**Liver metabolites after intermittent fasting in mice with fatty liver disease-associated hepatocellular carcinoma**

Mice with hepatocellular carcinoma arising from metabolic dysfunction-associated fatty liver disease (MAFLD) were put on intermittent fasting or kept as PBS-treated controls. Liver tissue was then measured with a targeted, derivatization-based panel of sugars, amino acids, organic acids, fatty acids, bile acids and acylcarnitines. The study proposes that fasting mobilizes the omega-3 fatty acid eicosapentaenoic acid (EPA). In this model, EPA signals through GPR120 and PPARα/RXRα to raise cytochrome P450 oxidoreductase and drive ferroptosis in tumour cells.

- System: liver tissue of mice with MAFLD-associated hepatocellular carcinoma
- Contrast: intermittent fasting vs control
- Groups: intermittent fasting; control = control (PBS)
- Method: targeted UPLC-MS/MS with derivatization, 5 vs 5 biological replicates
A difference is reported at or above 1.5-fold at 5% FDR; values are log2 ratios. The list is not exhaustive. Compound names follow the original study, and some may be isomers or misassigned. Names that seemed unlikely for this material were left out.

Of 192 compounds compared, 43 were higher and 17 lower in “intermittent fasting” than in “control”.

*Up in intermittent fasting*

| Compound | Log2 ratio | Replicates agreeing |
| --- | --- | --- |
| Picolinic acid | +3.4 | 5/5 |
| Adipic acid | +2.8 | 5/5 |
| Kynurenine | +2.7 | 5/5 |
| 3-Hydroxybutyric acid | +2.7 | 5/5 |
| N-Acetylaspartic acid | +2.6 | 5/5 |
| Hyodeoxycholic acid | +2.4 | 5/5 |
| Taurolithocholic acid | +2.1 | 5/5 |
| 2-Hydroxyphenylacetic acid | +1.9 | 5/5 |
| Taurodeoxycholic acid | +1.9 | 5/5 |
| alpha-Linolenic acid | +1.5 | 5/5 |
| Citrulline | +1.5 | 5/5 |
| 5Z-Dodecenoic acid | +1.4 | 5/5 |
| Gly-Pro | +1.4 | 5/5 |
| beta-Alanine | +1.4 | 5/5 |
| 4-Hydroxyphenylacetic acid | +1.4 | 5/5 |
| Creatine | +1.4 | 5/5 |
| omega-Muricholic acid | +1.2 | 5/5 |
| Galactonic acid | +1.2 | 5/5 |
| Acetylglycine | +1.2 | 5/5 |
| GABA | +1.1 | 5/5 |
| Hydroxypropionic acid | +1.1 | 5/5 |
| Glutarylcarnitine | +1.1 | 5/5 |
| Serine | +1.1 | 5/5 |
| 4-Hydroxyproline | +1.0 | 5/5 |
| Myristoleic acid | +1.0 | 5/5 |
| 1-Methylhistidine | +0.9 | 5/5 |
| N-Acetylserine | +0.9 | 5/5 |
| Docosapentaenoic acid | +0.9 | 5/5 |
| FA 15:1 | +0.9 | 5/5 |
| Homoserine | +0.9 | 5/5 |
| Methionine | +0.9 | 5/5 |
| gamma-Linolenic acid | +0.8 | 5/5 |
| Lysine | +0.8 | 5/5 |
| Glycine | +0.8 | 5/5 |
| Valine | +0.8 | 5/5 |
| Sarcosine | +0.8 | 5/5 |
| Threonine | +0.8 | 5/5 |
| Phenylalanine | +0.7 | 5/5 |
| Isoleucine | +0.7 | 5/5 |
| 5-Aminolevulinic acid | +0.7 | 5/5 |
| Acetic acid | +0.7 | 5/5 |
| Leucine | +0.6 | 5/5 |
| EPA | +0.6 | 5/5 |

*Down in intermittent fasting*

| Compound | Log2 ratio | Replicates agreeing |
| --- | --- | --- |
| Maltotriose | -7.0 | 5/5 |
| Hexose disaccharide | -3.1 | 5/5 |
| Succinic acid | -2.5 | 5/5 |
| Fructose | -2.5 | 5/5 |
| Methylmalonic acid | -2.2 | 5/5 |
| Glucose 6-phosphate | -1.9 | 5/5 |
| Ketoleucine | -1.7 | 5/5 |
| 2-Oxoadipic acid | -1.5 | 5/5 |
| 3-Methyl-2-oxovaleric acid | -1.4 | 5/5 |
| 3-Methyl-2-oxobutanoic acid | -1.4 | 5/5 |
| Dihydrocaffeic acid | -1.4 | 5/5 |
| Glucose | -1.1 | 5/5 |
| 2-Hydroxyglutaric acid | -1.0 | 5/5 |
| Glutaconic acid | -1.0 | 5/5 |
| Glyceric acid | -1.0 | 5/5 |
| Glyceraldehyde | -1.0 | 5/5 |
| Lactic acid | -0.7 | 5/5 |

The pattern reflects the fasted state: 3-hydroxybutyrate, a ketone body, is higher, while maltotriose and hexose disaccharide, products of glycogen breakdown, fall sharply along with glucose, glucose 6-phosphate and fructose. Branched-chain amino acids are higher while their keto acids are lower. The result reflects nutritional state at collection as much as any lasting effect of the regimen.